== Metabolites named in human feces from older adults with and without age-related cataract ==

Stool was collected from older adults with age-related cataract, a clouding of the eye's lens that is a leading cause of vision loss, and from age- and sex-matched healthy controls. The samples were analysed together by untargeted reverse-phase liquid chromatography–mass spectrometry in positive ion mode, with names assigned by matching accurate mass and fragmentation spectra against metabolite databases. The study asks whether gut microbes and their products differ between people with and without cataract.

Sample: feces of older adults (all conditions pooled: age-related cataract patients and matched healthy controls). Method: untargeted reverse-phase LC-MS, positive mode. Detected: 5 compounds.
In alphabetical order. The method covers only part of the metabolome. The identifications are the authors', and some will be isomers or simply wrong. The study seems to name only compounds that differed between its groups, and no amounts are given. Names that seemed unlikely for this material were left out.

LPC 18:2; N1-Acetylspermidine; Ornithine; PC 18:0_18:2; Phenyllactic acid.

The short list spans several classes. It holds two phospholipids (a lysophosphatidylcholine and a phosphatidylcholine), the amino acid ornithine and its polyamine relative N1-acetylspermidine, and phenyllactic acid, which gut bacteria can make from phenylalanine. Names here rest on database matching, so they are putative identifications.